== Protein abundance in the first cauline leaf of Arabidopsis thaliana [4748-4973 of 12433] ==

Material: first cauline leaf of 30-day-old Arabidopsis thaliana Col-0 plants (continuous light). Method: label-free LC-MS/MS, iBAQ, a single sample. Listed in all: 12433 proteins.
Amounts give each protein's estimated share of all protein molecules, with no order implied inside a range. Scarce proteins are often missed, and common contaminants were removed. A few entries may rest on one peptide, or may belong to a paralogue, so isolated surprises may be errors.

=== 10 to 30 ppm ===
• ABC1, Protein ABC transporter 1, mitochondrial
• ACA7, Putative calcium-transporting ATPase 7, plasma membrane-type
• AHASS2, Acetolactate synthase small subunit 2, chloroplastic
• AL1, PHD finger protein ALFIN-LIKE 1
• AL6, PHD finger protein ALFIN-LIKE 6
• AL7, PHD finger protein ALFIN-LIKE 7
• ALDH22A1, Aldehyde dehydrogenase 22A1
• ANTR1, Sodium-dependent phosphate transport protein 1, chloroplastic
• APUM5, Pumilio homolog 5
• At1g01180, S-adenosyl-L-methionine-dependent methyltransferases superfamily protein
• At1g02470, Polyketide cyclase/dehydrase and lipid transport superfamily protein
• At1g03030, (thale cress) hypothetical protein
• At1g04800, At1g04800
• At1g10580, Pre-mRNA-processing factor 17
• At1g11090, (thale cress) hypothetical protein
• At1g14210, Uncharacterized protein
• At1g15410, Uncharacterized protein At1g15410
• At1g48090, Calcium-dependent lipid-binding family protein
• At1g53400, AT1G53400 protein
• At1g64850, At1g64850/F13O11_15
• At1g68730, DNL-type domain-containing protein
• At1g69510, cAMP-regulated phosphoprotein 19-related protein
• At1g75510, At1g75700
• At1g77550, At1g77550
• At1g80630, (thale cress) hypothetical protein
• At2g06010, AT2G06010 protein
• At2g17300, Uncharacterized protein
• At2g18990, Thioredoxin domain-containing protein 9 homolog
• At2g23370, Cyclin delta-3
• At2g25670, (thale cress) hypothetical protein
• At2g36360, AT2G36360 protein
• At2g37400, Uncharacterized protein
• At2g40980, At2g40980
• At3g05100, Methyltransferase type 12 domain-containing protein
• At3g07180, GPI transamidase component PIG-S-like protein
• At3g08980, Mitochondrial inner membrane protease subunit 2
• At3g09250, Nuclear transport factor 2 (NTF2) family protein
• At3g17350, non-specific serine/threonine protein kinase
• At3g24180, Non-lysosomal glucosylceramidase
• At3g26085, CAAX amino terminal protease family protein
• At3g47630, Phosphatidate cytidylyltransferase, mitochondrial
• At3g51250, Senescence/dehydration-associated protein At3g51250
• At3g51330, Eukaryotic aspartyl protease family protein
• AT3G51610
• At3g61180, RING-type E3 ubiquitin transferase
• At3g62450, (thale cress) hypothetical protein
• At4g01040, Chitinase domain-containing protein 1
• At4g10140, (thale cress) hypothetical protein
• At4g14600, Bet1-like protein At4g14600
• At4g17540, Uncharacterized protein
• At4g22285, Ubiquitin C-terminal hydrolases superfamily protein
• At4g27270, Probable NAD(P)H dehydrogenase (quinone) FQR1-like 1
• At4g33740, Myb-like protein X
• At4g40042, Signal peptidase complex subunit 1
• At5g08180, H/ACA ribonucleoprotein complex subunit 2-like protein
• AT5G08450
• At5g09390, OCRE domain-containing protein
• At5g11890, EMB3135
• At5g19150, ATP-dependent (S)-NAD(P)H-hydrate dehydratase
• At5g23340, (thale cress) hypothetical protein
• At5g24940, Probable protein phosphatase 2C 71
• At5g27290, Stress regulated protein
• At5g37400, Uncharacterized protein At5g37400
• At5g58110, AT5g58110/k21l19_90
• At5g64160, (thale cress) hypothetical protein
• AT5G66860
• BCHC2, BEACH domain-containing protein C2
• BZIP16, bZIP transcription factor 16
• CBSDUFCH2, DUF21 domain-containing protein At1g55930, chloroplastic
• CDC73, Protein CDC73 homolog
• CEL1, Endoglucanase 8
• COG2, Conserved oligomeric Golgi complex subunit 2
• COX1, Cytochrome c oxidase subunit 1
• CPRD49, GDSL esterase/lipase CPRD49
• CRR7, Protein CHLORORESPIRATORY REDUCTION 7, chloroplastic
• CYP71B11, Cytochrome P450 71B11
• CYP76C1, Cytochrome P450 76C1
• DGK5, Diacylglycerol kinase 5
• DPMS1, Dolichol-phosphate mannosyltransferase subunit 1
• EIF4G, Eukaryotic translation initiation factor 4G
• FKBP42, Peptidyl-prolyl cis-trans isomerase FKBP42
• GASA11, Gibberellin-regulated protein 11
• GATA25, GATA transcription factor 25
• GIF2, GRF1-interacting factor 2
• GLO3, Peroxisomal (S)-2-hydroxyacid oxidase GLO3
• HDA15, Histone deacetylase 15
• IMPDH, Inosine-5'-monophosphate dehydrogenase 1
• INVA, Alkaline/neutral invertase A, mitochondrial
• KIC, Calcium-binding protein KIC
• LECRK44, L-type lectin-domain containing receptor kinase IV.4
• LON2, Lon protease homolog 2, peroxisomal
• MCU2, Calcium uniporter protein 2, mitochondrial
• MEE23, Monolignol oxidoreductase AtBBE-like 15
• MOS14, Transportin MOS14
• NAA25, N-terminal acetyltransferase B complex auxiliary subunit NAA25
• NFD3, Small ribosomal subunit protein uS11m
• NHL12, NDR1/HIN1-like protein 12
• NPC3, Non-specific phospholipase C3
• NSP3, Thiohydroximate-O-sulfate sulfur/sulfate-lyase (nitrile-forming) NSP3
• PDLP5, Plasmodesmata-located protein 5
• PERK15, Proline-rich receptor-like protein kinase PERK15
• PGL2, Probable 6-phosphogluconolactonase 2
• PGPS1, CDP-diacylglycerol--glycerol-3-phosphate 3-phosphatidyltransferase 1, chloroplastic/mitochondrial
• PHOX1, Protein PHOX1
• PSAO, Photosystem I subunit O
• PTAC3
• RABA2D, Ras-related protein RABA2d
• RBL2, RHOMBOID-like protein 2
• RBL9, RHOMBOID-like protein 9, chloroplastic
• RER6, Protein RETICULATA-RELATED 6, chloroplastic
• RMD5, Protein RMD5 homolog
• RPP1C, Large ribosomal subunit protein P1y
• RRC1, Protein RRC1
• SAE1A, SUMO-activating enzyme subunit 1A
• SCAMP4, Secretory carrier-associated membrane protein 4
• SDC, Serine decarboxylase
• SKS1, Monocopper oxidase-like protein SKS1
• SLP1, Shewanella-like protein phosphatase 1
• SMC1, Structural maintenance of chromosomes protein 1
• SPT16, FACT complex subunit SPT16
• SRF7, Protein STRUBBELIG-RECEPTOR FAMILY 7
• SWO1, Protein SWOLLEN 1
• SYNC3, Asparagine--tRNA ligase, cytoplasmic 3
• TAR4, Tryptophan aminotransferase-related protein 4
• TDT, Tonoplast dicarboxylate transporter
• THY-1, Bifunctional dihydrofolate reductase-thymidylate synthase 1
• TIF4A-3, Eukaryotic initiation factor 4A-3
• TIM50, Mitochondrial import inner membrane translocase subunit TIM50
• TIM9, Mitochondrial import inner membrane translocase subunit TIM9
• TPPI, Probable trehalose-phosphate phosphatase I
• TRE1, Trehalase
• TRM112A, Multifunctional methyltransferase subunit TRM112 homolog A
• VIII-1, Myosin-1
• VPS35B, Vacuolar protein sorting-associated protein 35B
• VPS52, Vacuolar protein sorting-associated protein 52 A
• VRN1, B3 domain-containing transcription factor VRN1
• XXT5, Probable xyloglucan 6-xylosyltransferase 5

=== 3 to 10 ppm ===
• AAP6, Amino acid permease 6
• ABCB1, ABC transporter B family member 1
• AGD6, Probable ADP-ribosylation factor GTPase-activating protein AGD6
• AS1, Transcription factor AS1
• At1g06900, Nardilysin-like
• At1g25375, Metallo-hydrolase/oxidoreductase superfamily protein
• At1g30300, (thale cress) hypothetical protein
• At1g34750, Probable protein phosphatase 2C 10
• At1g48460, Uncharacterized protein
• At1g51840, Malectin-like domain-containing protein
• At1g59600, ZCW7
• At1g62600, Flavin-containing monooxygenase FMO GS-OX-like 4
• At1g71240, Chromosome-partitioning protein, putative (DUF639)
• At1g71790, F-actin-capping protein subunit beta
• AT1G79070
• At2g05790, glucan endo-1,3-beta-D-glucosidase
• At2g22400, Uncharacterized protein At2g22400
• At2g23940, Transmembrane protein
• At2g31240, Putative kinesin light chain
• At2g34560, (thale cress) hypothetical protein
• At2g38840, Putative guanylate binding protein
• At2g45590, Receptor-like serine/threonine-protein kinase At2g45590
• At3g04760, Pentatricopeptide repeat-containing protein At3g04760, chloroplastic
• At3g13410, 2-C-methyl-D-erythritol 4-phosphate cytidylyltransferase
• At3g23310, non-specific serine/threonine protein kinase
• At3g47610, (thale cress) hypothetical protein
• AT3G52660
• At3g62790, NADH dehydrogenase [ubiquinone] iron-sulfur protein 5-B
• At4g01330, non-specific serine/threonine protein kinase
• At4g09760, Probable choline kinase 3
• At4g13710, Probable pectate lyase 15
• At4g21110, AT4g21110/F7J7_50
• At4g28480, DNAJ heat shock family protein
• At4g30490, AFG1-like ATPase family protein
• At4g33540, Metallo-beta-lactamase family protein
• At5g02890, HXXXD-type acyl-transferase family protein
• At5g19630, Alpha/beta-Hydrolases superfamily protein
• At5g23575, Uncharacterized protein At5g23575
• AT5G23760
• At5g45510, Probable disease resistance protein At5g45510
• B3GALT12, Probable beta-1,3-galactosyltransferase 12
• CIPK9, CBL-interacting serine/threonine-protein kinase 9
• CKL3, Casein kinase 1-like protein 3
• CLASP, CLIP-associated protein
• CLC-B, Chloride channel protein CLC-b
• CLPS3, Protein CLP1 homolog
• CNX3, Cyclic pyranopterin monophosphate synthase, mitochondrial
• COG6, Conserved oligomeric Golgi complex subunit 6
• COG8, Conserved oligomeric Golgi complex subunit 8
• CSN2, COP9 signalosome complex subunit 2
• DAD1, Dolichyl-diphosphooligosaccharide--protein glycosyltransferase subunit DAD1
• DTX35, Protein DETOXIFICATION 35
• E1-BETA-2, Pyruvate dehydrogenase E1 component subunit beta-3, chloroplastic
• EXPA10, Expansin-A10
• FHA2, FHA domain-containing protein FHA2
• FTCD-L, Formiminotransferase cyclodeaminase-like protein
• GPT
• MAA3, Probable helicase MAGATAMA 3
• MDC12.19, Protein GET4
• MEFG2, Elongation factor G-2, mitochondrial
• MINE1, Cell division topological specificity factor homolog, chloroplastic
• MSI2, WD-40 repeat-containing protein MSI2
• NCED3, 9-cis-epoxycarotenoid dioxygenase NCED3, chloroplastic
• NIA1, Nitrate reductase [NADH] 1
• OFUT15, O-fucosyltransferase 15
• ORRM2, Organelle RRM domain-containing protein 2, mitochondrial
• OTU1, OVARIAN TUMOR DOMAIN-containing deubiquitinating enzyme 1
• OTU4, OVARIAN TUMOR DOMAIN-containing deubiquitinating enzyme 4
• PDP3, PWWP domain-containing protein 3
• PME12, Probable pectinesterase/pectinesterase inhibitor 12
• PME31, Pectinesterase 31
• PRA1D, PRA1 family protein D
• RBOHD, Respiratory burst oxidase homolog protein D
• RD29A, Low-temperature-induced 78 kDa protein
• RDR4, Probable RNA-dependent RNA polymerase 4
• RH14, DEAD-box ATP-dependent RNA helicase 14
• RH40, DEAD-box ATP-dependent RNA helicase 40
• SCPL27, Serine carboxypeptidase-like 27
• SF1, Splicing factor-like protein 1
• SMU1, Suppressor of mec-8 and unc-52 protein homolog 1
• SRK2D, Serine/threonine-protein kinase SRK2D
• SYP122, Syntaxin-122
• TOM2A, Tobamovirus multiplication protein 2A
• TPS9, Probable alpha,alpha-trehalose-phosphate synthase [UDP-forming] 9
• UGT85A1, UDP-glycosyltransferase 85A1
• UXS5, UDP-glucuronic acid decarboxylase 5
• VAD1, Protein VASCULAR ASSOCIATED DEATH 1, chloroplastic
• VQ22, VQ motif-containing protein 22
• ZEU1, Thymidylate kinase